== Tocopherol ==

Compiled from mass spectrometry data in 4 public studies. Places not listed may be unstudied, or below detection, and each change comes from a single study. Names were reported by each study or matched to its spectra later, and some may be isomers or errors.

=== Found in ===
  cultured cells (Chaetoceros sp.)	1 study
  cultured cells (Ditylum sp.)	1 study
  cultured cells (Dunaliella sp.)	1 study
  cultured cells (Emiliania huxleyi)	1 study
  blood plasma (Homo sapiens)	1 study
  blood serum (Homo sapiens)	1 study
  cerebral cortex (Mus musculus)	1 study
  cultured cells (Phaeodactylum tricornutum)	1 study
  cultured cells (Prymnesium sp.)	1 study
  cultured cells (Synechococcus sp.)	1 study
  cultured cells (Thalassiosira sp.)	1 study